Title: Coumaric acid

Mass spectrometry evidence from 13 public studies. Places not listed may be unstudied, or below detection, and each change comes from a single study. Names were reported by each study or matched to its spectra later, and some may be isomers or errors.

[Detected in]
- leaf (Ageratum conyzoides); 1 study
- cell suspension culture (Arabidopsis thaliana); 1 study
- leaf (Baccharis albilanosa); 1 study
- leaf (Baccharis glaziovii); 1 study
- leaf (Bidens pilosa); 1 study
- leaf (Blanchetia heterotricha); 1 study
- mesophyll cells (Brassica napus); 1 study
- guard cells (Brassica napus); 1 study
- leaf (Dasyphyllum brasiliense); 1 study
- leaf (Galium mollugo); 1 study
- fine root (Galium mollugo); 1 study
- leaf (Geranium pratense); 1 study
- feces (Homo sapiens); 1 study
- leaf (Lathyrus pratensis); 1 study
- fine root (Lathyrus pratensis); 1 study
- leaf (Lotus corniculatus); 1 study
- leaf (Lychnophora salicifolia); 1 study
- liver (Mus musculus); 1 study
- leaf (Plantago lanceolata); 1 study
- berry (Ribes nigrum); 1 study
- thallus (Riccia ciliifera); 1 study
- thallus (Riccia gougetiana); 1 study
- grain (Triticum aestivum); 1 study
- leaf (Vitis vinifera); 1 study
- wine (Vitis vinifera); 1 study
- berry (Vitis vinifera); 1 study

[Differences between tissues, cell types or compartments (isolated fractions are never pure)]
- Lotus corniculatus | leaf vs fine root | 6.5x higher (n=22)